SM 18:1;O2/14:0

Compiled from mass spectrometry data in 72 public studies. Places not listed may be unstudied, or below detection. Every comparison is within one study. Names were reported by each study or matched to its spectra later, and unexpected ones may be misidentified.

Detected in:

  blood serum (Homo sapiens)  10 studies
  blood serum (Mus musculus)  7 studies
  blood plasma (Homo sapiens)  6 studies
  liver (Mus musculus)  6 studies
  blood serum (Rattus norvegicus)  3 studies
  HCT116 cells (Homo sapiens)  2 studies
  milk (Ailuropoda melanoleuca)  1 study
  skin (Anas platyrhynchos)  1 study
  CHO-K1 GS cells (Cricetulus griseus)  1 study
  CHO-K1 cells (Cricetulus griseus)  1 study
  CHO-S cells (Cricetulus griseus)  1 study
  CHO DG44 cells (Cricetulus griseus)  1 study
  CHO-DXB11 cells (Cricetulus griseus)  1 study
  epidermis (Epinephelus fuscoguttatus x Epinephelus lanceolatus)  1 study
  blood plasma (Gallus gallus)  1 study
  blood plasma (Gallus gallus with Mycoplasma synoviae)  1 study
  blood (Homo sapiens)  1 study
  NCI-H2452 cells (Homo sapiens)  1 study
  nasal lavage fluid (Homo sapiens)  1 study
  aortic valve (Homo sapiens)  1 study
  HEK293T cells (Homo sapiens)  1 study
  diabetic foot ulcer (Homo sapiens with Staphylococcus aureus)  1 study
  NCI-H460 cells (Homo sapiens)  1 study
  HEC-1-B cells (Homo sapiens)  1 study
  breast milk (Homo sapiens)  1 study
  synovial fluid (Homo sapiens)  1 study
  786-O xenograft tumor (Homo sapiens with Mus musculus)  1 study
  glioma cells (Homo sapiens)  1 study
  cortical organoids (Homo sapiens)  1 study
  blood plasma (Homo sapiens with Trypanosoma brucei)  1 study
  oropharynx (Homo sapiens)  1 study
  uterine fluid (Homo sapiens)  1 study
  colorectum (Homo sapiens)  1 study
  OVCAR-8 cells (Homo sapiens)  1 study
  follicular fluid (Homo sapiens)  1 study
  PANC-1 cells (Homo sapiens)  1 study
  SW1990 cells (Homo sapiens)  1 study
  EO771 cells (Mus musculus)  1 study
  skin wound (Mus musculus)  1 study
  blood plasma (Mus musculus)  1 study
  heart (Mus musculus)  1 study
  skin (Mus musculus)  1 study
  colon (Mus musculus)  1 study
  MC3T3-E1 cells (Mus musculus)  1 study
  feces (Mus musculus)  1 study
  eye (Mus musculus)  1 study
  macrophages (Mus musculus)  1 study
  left ventricle (Papio anubis)  1 study
  blood plasma (Rattus norvegicus)  1 study
  blood serum (Sus scrofa)  1 study
  liver (Sus scrofa)  1 study

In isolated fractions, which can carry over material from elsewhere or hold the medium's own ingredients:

  duodenum, mucus (Camelus bactrianus)  1 study
  jejunum, mucus (Camelus bactrianus)  1 study
  ileum, mucus (Camelus bactrianus)  1 study
  Huh7 cells, Golgi apparatus (Homo sapiens)  1 study

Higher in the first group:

  tetracycline vs saline — liver of male ICR mice — 2x (n=7)
  high-fat diet vs control diet — liver of mice — 1.9x (n=3)

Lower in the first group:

  breast cancer vs healthy controls — blood serum of adult women — 1.5x (n=27)
  ECI2 overexpression vs negative control vector — human HCT116 colorectal cancer cells — 1.9x (n=3)
  SGMS1 knockout vs wild type — human Huh7 hepatoma cells — 4.7x (n=6)
  SGMS1 knockout vs wild type — Golgi fractions isolated from human Huh7 hepatoma cells — 5x (n=5)